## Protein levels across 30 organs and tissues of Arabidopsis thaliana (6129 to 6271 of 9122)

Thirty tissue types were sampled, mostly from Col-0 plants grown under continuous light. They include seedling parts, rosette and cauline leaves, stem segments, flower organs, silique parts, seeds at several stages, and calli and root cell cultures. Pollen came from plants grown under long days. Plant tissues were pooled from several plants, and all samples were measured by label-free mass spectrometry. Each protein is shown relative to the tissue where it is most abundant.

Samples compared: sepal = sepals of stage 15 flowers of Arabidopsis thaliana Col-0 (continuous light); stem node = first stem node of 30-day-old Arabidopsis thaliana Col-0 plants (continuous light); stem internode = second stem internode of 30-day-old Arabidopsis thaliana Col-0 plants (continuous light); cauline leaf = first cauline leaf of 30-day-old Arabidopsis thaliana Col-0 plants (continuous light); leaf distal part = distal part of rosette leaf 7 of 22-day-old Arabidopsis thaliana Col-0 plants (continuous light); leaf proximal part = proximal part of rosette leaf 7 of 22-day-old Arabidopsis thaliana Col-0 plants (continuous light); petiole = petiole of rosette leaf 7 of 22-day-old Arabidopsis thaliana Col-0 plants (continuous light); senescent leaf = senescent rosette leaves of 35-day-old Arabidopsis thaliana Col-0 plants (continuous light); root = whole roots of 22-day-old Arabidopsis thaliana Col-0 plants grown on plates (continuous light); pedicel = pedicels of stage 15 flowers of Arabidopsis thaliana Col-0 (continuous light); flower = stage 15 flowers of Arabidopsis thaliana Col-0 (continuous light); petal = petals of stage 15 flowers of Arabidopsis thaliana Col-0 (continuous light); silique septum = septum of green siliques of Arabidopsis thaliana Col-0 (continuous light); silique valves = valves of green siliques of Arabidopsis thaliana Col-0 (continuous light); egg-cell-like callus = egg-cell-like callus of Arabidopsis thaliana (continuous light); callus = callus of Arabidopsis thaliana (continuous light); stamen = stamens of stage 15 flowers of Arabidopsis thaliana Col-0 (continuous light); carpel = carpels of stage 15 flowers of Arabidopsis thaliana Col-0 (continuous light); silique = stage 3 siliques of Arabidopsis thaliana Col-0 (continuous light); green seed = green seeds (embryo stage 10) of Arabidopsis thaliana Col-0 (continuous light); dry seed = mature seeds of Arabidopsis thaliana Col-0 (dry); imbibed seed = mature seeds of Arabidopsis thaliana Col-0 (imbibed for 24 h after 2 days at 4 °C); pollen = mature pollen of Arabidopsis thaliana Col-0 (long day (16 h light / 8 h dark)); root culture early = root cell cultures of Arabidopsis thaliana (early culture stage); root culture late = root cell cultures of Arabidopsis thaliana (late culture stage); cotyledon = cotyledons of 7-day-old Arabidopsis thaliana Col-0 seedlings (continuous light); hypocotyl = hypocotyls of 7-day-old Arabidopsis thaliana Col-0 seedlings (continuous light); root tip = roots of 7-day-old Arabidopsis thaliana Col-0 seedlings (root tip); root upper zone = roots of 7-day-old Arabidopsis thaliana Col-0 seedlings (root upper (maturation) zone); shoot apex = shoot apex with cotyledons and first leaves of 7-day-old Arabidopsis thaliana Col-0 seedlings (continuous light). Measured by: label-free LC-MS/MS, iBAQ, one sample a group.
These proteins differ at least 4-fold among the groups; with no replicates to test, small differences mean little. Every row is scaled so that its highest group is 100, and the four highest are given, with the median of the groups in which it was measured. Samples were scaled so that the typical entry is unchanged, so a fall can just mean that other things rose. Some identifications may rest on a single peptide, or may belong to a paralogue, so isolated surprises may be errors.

- Putative defensin-like protein 228 (SCRL3): pollen (100), stamen (20), flower (3)
- RING-type E3 ubiquitin transferase (At4g31230): pollen (100), silique (22), stamen (17), senescent leaf (4), median of 25 (<1)
- Homoarginine-6-hydroxylase 2-ODD-C23.1 (2ODDC23.1): callus (100), senescent leaf (92), green seed (80), petal (72), median of 30 (37)
- O-fucosyltransferase 14 (OFUT14): sepal (100), silique valves (55), pedicel (33), stem node (26), median of 30 (2)
- Alkaline/neutral invertase E, chloroplastic (INVE): cotyledon (100), leaf proximal part (83), cauline leaf (75), leaf distal part (68), median of 30 (30)
- Zinc finger CCCH domain-containing protein 24 (At2g28450): root culture early (100), root culture late (93), egg-cell-like callus (58), callus (52), median of 30 (11)
- (thale cress) hypothetical protein (At1g16520): imbibed seed (100), root culture early (40), silique (29), carpel (27), median of 30 (9)
- P-loop containing nucleoside triphosphate hydrolases superfamily protein (At3g19740): pollen (100), root culture early (51), root tip (32), root culture late (26), median of 30 (13)
- RING-type E3 ubiquitin transferase (At1g52780): senescent leaf (100), cauline leaf (85), leaf proximal part (82), stem node (69), median of 30 (42)
- Probable calcium-binding protein CML41 (CML41): senescent leaf (100), sepal (33), silique valves (31), silique (16), median of 23 (2)
- Arogenate dehydratase/prephenate dehydratase 2, chloroplastic (ADT2): pollen (100), egg-cell-like callus (96), root culture early (86), root culture late (77), median of 30 (25)
- AT3G60540: pollen (100), stamen (43), flower (7), root culture early (7), median of 10 (5)
- Beta-glucosidase 16 (BGLU16): silique valves (100), root upper zone (78), root (77), senescent leaf (62), median of 30 (43)
- SNW/SKI-interacting protein (SKIP): callus (100), root culture early (100), root culture late (98), egg-cell-like callus (89), median of 30 (52)
- AT5G17440: root culture late (100), root culture early (84), egg-cell-like callus (64), imbibed seed (62), median of 30 (31)
- Integral membrane HRF1 family protein (At3g59500): dry seed (100), stem internode (68), green seed (62), root culture early (62), median of 30 (45)
- Ras-related protein RABD2a (RABD2A): pollen (100), cotyledon (63), cauline leaf (60), dry seed (54), median of 30 (35)
- AT-hook motif nuclear-localized protein 25 (AHL25): dry seed (100), callus (82), imbibed seed (46), green seed (15), median of 12 (3)
- AT1G15420: root culture early (100), carpel (35), egg-cell-like callus (34), root tip (32), median of 29 (4)
- Structural maintenance of chromosomes protein 3 (SMC3): root culture late (100), callus (75), root culture early (72), dry seed (67), median of 30 (34)
- Protein NRT1/ PTR FAMILY 6.4 (NPF6.4): sepal (100), silique valves (47), leaf proximal part (39), petal (32), median of 30 (5)
- AT1G65540: senescent leaf (100), dry seed (76), pollen (75), silique valves (52), median of 30 (26)
- Glucan endo-1,3-beta-glucosidase 13 (At5g56590): imbibed seed (100), green seed (90), dry seed (82), stem internode (59), median of 30 (37)
- Casparian strip membrane protein 1 (CASP1): root tip (100), root (47), root upper zone (44), hypocotyl (14), median of 9 (8)
- Protein KINESIN LIGHT CHAIN-RELATED 3 (KLCR3): pollen (100), egg-cell-like callus (15), imbibed seed (13), stem internode (11), median of 30 (6)
- Isopentenyl-diphosphate delta-isomerase (At5g55610): root upper zone (100), callus (93), root (87), leaf proximal part (79), median of 30 (44)
- Probable calcium-binding protein CML35 (CML35): silique valves (100), senescent leaf (78), sepal (64), cauline leaf (63), median of 30 (31)
- Probable thiol methyltransferase 2 (HOL3): callus (100), root (96), root culture late (74), green seed (72), median of 30 (30)
- Serine/arginine-rich splicing factor RSZ22A (RSZ22A): dry seed (100), root culture late (96), egg-cell-like callus (75), root culture early (75), median of 30 (25)
- Thiol protease aleurain-like (At3g45310): root tip (100), root upper zone (65), root (58), stamen (55), median of 30 (18)
- PRA1 family protein F4 (PRA1F4): root (100), root tip (67), root upper zone (63), senescent leaf (63), median of 16 (13)
- Heptahelical transmembrane protein 4 (HHP4): senescent leaf (100), cauline leaf (66), silique septum (66), pollen (39), median of 29 (7)
- Polyribonucleotide nucleotidyltransferase 2, mitochondrial (PNP2): root culture early (100), root tip (52), egg-cell-like callus (48), callus (37), median of 30 (11)
- Subtilisin-like protease SBT2.6 (SBT2.6): petiole (100), pedicel (95), leaf distal part (76), callus (74), median of 30 (29)
- Leucine-rich repeat (LRR) family protein (At3g15410): pollen (100), stem internode (80), stem node (74), root culture early (73), median of 30 (32)
- Pathogenesis-related thaumatin superfamily protein (At1g75050): pollen (100), stamen (16), carpel (6), callus (5), median of 7 (5)
- AT4G15020: imbibed seed (100), callus (90), root culture late (73), dry seed (60), median of 30 (32)
- pEARLI1-like lipid transfer protein 2 (At4g12490): root upper zone (100), senescent leaf (87), leaf proximal part (19), cauline leaf (18), median of 13 (8)
- Beta-1,4-xylosyltransferase IRX9 (IRX9): stem internode (100), stem node (55), silique septum (14), silique valves (6), median of 23 (<1)
- CYP708A3 (At1g78490): pedicel (100), silique (91), carpel (81), stem node (76), median of 29 (8)
- DEAD-box ATP-dependent RNA helicase 34 (RH34): root culture early (100), root culture late (23), root tip (8), egg-cell-like callus (7), median of 27 (<1)
- F-box/LRR-repeat protein At5g35995 (At5g35995): dry seed (100), imbibed seed (8), hypocotyl (6), leaf distal part (4), median of 28 (<1)
- Calcium-transporting ATPase 1 (ACA1): senescent leaf (100), root (67), leaf proximal part (64), root upper zone (63), median of 30 (24)
- Carboxypeptidase (At5g38060): cotyledon (100), cauline leaf (79), shoot apex (62), leaf distal part (48), median of 29 (8)
- Small ribosomal subunit protein uS7m (RPS7): root culture early (100), root tip (84), egg-cell-like callus (82), root upper zone (77), median of 30 (20)
- Proline-rich family protein (At3g50580): pollen (100), stamen (15), flower (3), petal (2), median of 5 (3)
- Uncharacterized protein AT4g27390 (At4g27390): cauline leaf (100), leaf proximal part (85), cotyledon (84), leaf distal part (57), median of 26 (11)
- Probable RNA 3'-terminal phosphate cyclase-like protein (At5g22100): root culture early (100), root tip (43), root culture late (31), root upper zone (31), median of 29 (7)
- Pumilio homolog 2 (APUM2): root culture early (100), dry seed (87), callus (59), root upper zone (57), median of 30 (21)
- Cellulose synthase A catalytic subunit 4 [UDP-forming] (CESA4): stem internode (100), stem node (85), silique valves (11), leaf proximal part (6), median of 30 (1)
- Nudix hydrolase 23, chloroplastic (NUDT23): cotyledon (100), cauline leaf (83), leaf proximal part (71), shoot apex (69), median of 30 (24)
- O-methyltransferase family protein (At1g77530): root (100), green seed (18), root upper zone (16), dry seed (4), median of 25 (1)
- Putative glycosyltransferase 7 (GT7): pollen (100), green seed (83), pedicel (71), silique (68), median of 30 (9)
- (thale cress) hypothetical protein (At3g09890): egg-cell-like callus (100), pollen (74), root culture early (50), dry seed (43), median of 30 (15)
- Boron transporter 4 (BOR4): stamen (100), flower (10), dry seed (7), stem node (6), median of 27 (<1)
- CYP81D8: root culture late (100), root culture early (77), callus (54), imbibed seed (49), median of 30 (5)
- RNA-binding KH domain-containing protein PEPPER (PEP): imbibed seed (100), root culture early (77), dry seed (60), egg-cell-like callus (57), median of 30 (33)
- Phytochrome-associated serine/threonine-protein phosphatase 1 (FYPP1): pollen (100), egg-cell-like callus (86), petal (62), stamen (61), median of 30 (37)
- Beta-1,4-xylosyltransferase IRX14 (IRX14): stem internode (100), stem node (94), pedicel (22), root tip (22), median of 28 (12)
- Uncharacterized protein (At1g66080): root culture early (100), imbibed seed (94), leaf distal part (90), dry seed (63), median of 30 (26)
- AT4G15450: callus (100), root tip (88), hypocotyl (45), silique valves (22), median of 24 (4)
- GBF-interacting protein 1-like (GIP1L): root culture early (100), egg-cell-like callus (97), root tip (32), root culture late (29), median of 30 (7)
- PH domain-containing protein (At5g05710): leaf proximal part (100), cotyledon (61), silique valves (31), cauline leaf (30), median of 30 (20)
- Splicing factor SF3a60 homolog (ATO): egg-cell-like callus (100), root culture late (97), silique (73), carpel (59), median of 30 (36)
- UDP-glycosyltransferase 71B8 (UGT71B8): pollen (100), dry seed (91), imbibed seed (78), green seed (33), median of 26 (<1)
- (thale cress) hypothetical protein (At4g34290): silique (100), pedicel (98), shoot apex (37), root culture early (24), median of 26 (5)
- Phospholipase D alpha 4 (PLDALPHA4): dry seed (100), stem node (23), silique septum (19), stem internode (13), median of 28 (2)
- At5g48335 (At5g48335): cauline leaf (100), pollen (91), leaf distal part (57), petal (51), median of 30 (37)
- Alpha-1,3/1,6-mannosyltransferase ALG2 (At1g78800): pollen (100), stamen (35), silique valves (26), silique septum (26), median of 30 (18)
- GCN5-related N-acetyltransferase 1, chloroplastic (SNAT2): leaf distal part (100), cauline leaf (86), leaf proximal part (83), petiole (71), median of 26 (19)
- F1N19.7 (At1g64500): cotyledon (100), leaf distal part (99), petiole (64), leaf proximal part (63), median of 27 (9)
- Non-specific lipid transfer protein GPI-anchored 14 (LTPG14): stem internode (100), stem node (81), root tip (44), root upper zone (41), median of 23 (21)
- NHL domain-containing protein (At2g01410): pollen (100), green seed (65), imbibed seed (63), stamen (56), median of 30 (32)
- J domain-containing protein (At3g57340): pollen (100), root culture early (60), imbibed seed (53), root culture late (44), median of 30 (18)
- Arabinosyltransferase XEG113 (XEG113): root upper zone (100), green seed (71), root tip (59), root culture late (41), median of 30 (11)
- DNA replication licensing factor MCM3 (MCM3): root culture early (100), egg-cell-like callus (67), callus (67), carpel (67), median of 30 (8)
- Probable prolyl 4-hydroxylase 7 (P4H7): callus (100), root culture early (72), leaf distal part (67), root culture late (60), median of 30 (35)
- Protein FLX-like 3 (FLXL3): imbibed seed (100), root culture early (39), dry seed (38), flower (33), median of 30 (3)
- Large ribosomal subunit protein uL4m (At2g20060): root tip (100), root culture early (63), root culture late (54), carpel (52), median of 30 (23)
- Small ribosomal subunit protein mS77 (rPPR2) (NFD5): root tip (100), root culture early (80), root culture late (74), egg-cell-like callus (57), median of 30 (19)
- Tetraspanin-3 (TET3): stem node (100), stem internode (81), silique valves (57), silique septum (44), median of 30 (15)
- AT3G50590: pollen (100), stem node (97), stem internode (85), stamen (77), median of 30 (57)
- AT3g04650/F7O18_13 (At3g04650): leaf proximal part (100), shoot apex (96), cotyledon (95), leaf distal part (87), median of 29 (9)
- AP-2 complex subunit sigma (AP17): root culture late (100), pollen (85), egg-cell-like callus (83), silique valves (83), median of 30 (51)
- Transcription termination factor MTERF4, chloroplastic (MTERF4): cotyledon (100), shoot apex (68), leaf distal part (56), silique (43), median of 29 (16)
- Kinesin-like protein KIN-4C (KIN4C): pollen (100), stamen (11), root culture early (10), senescent leaf (10), median of 30 (2)
- P-loop containing nucleoside triphosphate hydrolases superfamily protein (At1g06720): root culture early (100), dry seed (36), root culture late (35), root tip (30), median of 30 (9)
- Probable glucan endo-1,3-beta-glucosidase BG3 (BG3): leaf proximal part (100), senescent leaf (78), cauline leaf (78), green seed (29), median of 23 (1)
- Mannan endo-1,4-beta-mannosidase 6 (MAN6): stem internode (100), sepal (78), stem node (72), silique septum (62), median of 28 (10)
- Small ribosomal subunit protein uS8my (RPS15AE): root tip (100), root culture early (93), root culture late (90), carpel (74), median of 30 (15)
- Probable pectinesterase/pectinesterase inhibitor 46 (PME46): pollen (100), root upper zone (54), root (53), stamen (46), median of 28 (9)
- Probable plastid-lipid-associated protein 5, chloroplastic (PAP5): silique septum (100), callus (76), root culture late (59), senescent leaf (57), median of 30 (9)
- MLO-like protein 1 (MLO1): silique valves (100), root culture late (92), silique septum (66), root culture early (55), median of 30 (17)
- SEC12-like protein 1 (PHF1): egg-cell-like callus (100), pollen (65), root upper zone (51), root tip (48), median of 30 (15)
- 16 kDa phloem protein 1 (PP16-1): senescent leaf (100), silique valves (95), sepal (87), leaf distal part (71), median of 30 (31)
- Glucomannan 4-beta-mannosyltransferase 2 (CSLA2): pedicel (100), silique (64), pollen (57), root (57), median of 30 (8)
- Probable methyltransferase At1g29790 (CLSC5): pedicel (100), hypocotyl (98), petiole (96), petal (91), median of 30 (62)
- AT1G25570: cauline leaf (100), cotyledon (81), senescent leaf (53), silique valves (46), median of 30 (18)
- CTF2A: cotyledon (100), senescent leaf (72), cauline leaf (69), imbibed seed (57), median of 30 (7)
- UDP-glucosyl transferase 73B2 (UGT73B2): stamen (100), root tip (90), root upper zone (80), sepal (72), median of 28 (16)
- Putative WEB family protein At1g65010, chloroplastic (At1g65010): silique (100), root tip (91), carpel (87), pedicel (87), median of 30 (36)
- ATP-sulfurylase 3, chloroplastic (APS3): silique septum (100), leaf distal part (75), cauline leaf (73), petiole (72), median of 30 (16)
- Xyloglucan endotransglucosylase/hydrolase protein 14 (XTH14): root (100), root tip (75), root upper zone (51), hypocotyl (36), median of 28 (2)
- Uncharacterized protein (At1g53635): pollen (100), silique valves (7), root tip (3), stem internode (2), median of 11 (<1)
- 1-aminocyclopropane-1-carboxylate oxidase homolog 1 (At1g06620): senescent leaf (100), silique septum (49), root upper zone (46), root tip (37), median of 30 (7)
- Electron transfer flavoprotein-ubiquinone oxidoreductase, mitochondrial (ETFQO): imbibed seed (100), pollen (89), dry seed (82), senescent leaf (81), median of 30 (41)
- AAA-type ATPase family protein (At2g18330): egg-cell-like callus (100), root culture late (81), pollen (70), root culture early (46), median of 30 (25)
- Protein STRICTOSIDINE SYNTHASE-LIKE 6 (SSL6): imbibed seed (100), dry seed (80), senescent leaf (72), root tip (48), median of 26 (7)
- (thale cress) hypothetical protein (At3g47940): pollen (100), stamen (19), green seed (16), callus (13), median of 30 (6)
- PRA1 family protein B5 (PRA1B5): pollen (100), stamen (30), silique valves (4), flower (3), median of 9 (2)
- GBF-interacting protein 1 (GIP1): root culture early (100), egg-cell-like callus (87), carpel (64), root culture late (55), median of 30 (27)
- Proteasome subunit alpha type-7-B (PAD2): dry seed (100), root culture late (65), root culture early (51), pollen (40), median of 30 (18)
- Low temperature and salt responsive protein family (At4g28088): pollen (100), stamen (21), silique valves (15), flower (5), median of 7 (5)
- PRA1 family protein D (PRA1D): dry seed (100), imbibed seed (92), green seed (47), callus (46), median of 30 (19)
- Protein DOG1-like 2 (DOGL2): dry seed (100), imbibed seed (94), pollen (8), cotyledon (3), median of 15 (<1)
- Phosphatidylinositol 4-phosphate 5-kinase 6 (PIP5K6): pollen (100), sepal (21), stamen (16), silique septum (11), median of 28 (<1)
- GDSL-like Lipase/Acylhydrolase superfamily protein (At1g20132): pollen (100), stamen (37), leaf proximal part (17), flower (6), median of 17 (<1)
- Sulfoquinovosyl transferase SQD2 (SQD2): cotyledon (100), egg-cell-like callus (98), cauline leaf (98), leaf proximal part (92), median of 30 (20)
- Notchless protein homolog (NLE1): root culture early (100), callus (35), egg-cell-like callus (28), root tip (23), median of 30 (9)
- (thale cress) hypothetical protein (At1g79720): cauline leaf (100), senescent leaf (89), cotyledon (82), leaf proximal part (80), median of 30 (14)
- emb1303: cotyledon (100), root culture early (76), shoot apex (56), pedicel (53), median of 29 (24)
- Probable myosin-binding protein 4 (MYOB4): pollen (100), stamen (13), flower (1), petal (1), median of 24 (<1)
- Aluminum induced protein with YGL and LRDR motifs (At3g15450): root (100), shoot apex (92), root upper zone (91), silique (74), median of 28 (8)
- Small ribosomal subunit protein eS26y (RPS26A): pollen (100), pedicel (48), silique (45), hypocotyl (41), median of 30 (17)
- Pollen Ole e 1 allergen and extensin family protein (At2g47540): root (100), root tip (60), root upper zone (37), hypocotyl (17), median of 10 (3)
- Monofunctional riboflavin biosynthesis protein RIBA 2, chloroplastic (RIBA2): cotyledon (100), root culture late (75), shoot apex (72), leaf distal part (71), median of 30 (32)
- Protein KAKU4 (KAKU4): imbibed seed (100), dry seed (62), green seed (38), root culture late (31), median of 30 (20)
- AT5G35430: root culture early (100), root culture late (68), callus (59), egg-cell-like callus (57), median of 30 (39)
- Phosphoglycerate mutase family protein (At5g62840): cotyledon (100), leaf distal part (90), leaf proximal part (64), sepal (49), median of 29 (12)
- Pectinesterase inhibitor domain-containing protein (At2g01610): silique septum (100), silique valves (63), stem node (14), sepal (10), median of 21 (5)
- Photosystem I assembly factor PSA3, chloroplastic (PSA3): leaf distal part (100), leaf proximal part (80), cotyledon (78), shoot apex (70), median of 30 (12)
- Inorganic pyrophosphatase TTM2 (TTM2): pollen (100), root culture early (38), stamen (19), root tip (15), median of 30 (4)
- F-box/LRR-repeat protein At4g14096 (At4g14096): egg-cell-like callus (100), root culture late (20), callus (14), stem node (9), median of 30 (5)
- PLAC8 family protein (At4g23470): senescent leaf (100), leaf proximal part (98), root (88), cauline leaf (81), median of 29 (22)
- MD-2-related lipid recognition domain-containing protein (At1g45015): cauline leaf (100), root (19), stem node (15), root upper zone (13), median of 12 (3)
- Coatomer subunit beta-2 (At4g31490): pollen (100), root tip (48), green seed (46), imbibed seed (45), median of 30 (28)
- Polygalacturonase (At3g42950): stem node (100), stem internode (76), pollen (65), silique septum (32), median of 29 (11)
- Pentatricopeptide repeat-containing protein At1g80270, mitochondrial (At1g80270): egg-cell-like callus (100), carpel (62), root tip (50), silique (44), median of 30 (13)
- Alcohol dehydrogenase-like 6 (At5g24760): stem node (100), stem internode (68), callus (54), root upper zone (51), median of 30 (14)
- 11-beta-hydroxysteroid dehydrogenase-like 2 (HSD2): petal (100), sepal (34), stamen (17), flower (13), median of 18 (2)
- Serine/threonine-protein kinase STY46 (STY46): pollen (100), root (93), root upper zone (92), egg-cell-like callus (63), median of 30 (25)
- Casein kinase II subunit alpha-3 (CKA3): pollen (100), root tip (52), root culture early (44), shoot apex (41), median of 30 (25)
- Probable inactive ATP-dependent zinc metalloprotease FTSHI 4, chloroplastic (FTSHI4): cotyledon (100), shoot apex (79), leaf distal part (64), leaf proximal part (51), median of 30 (17)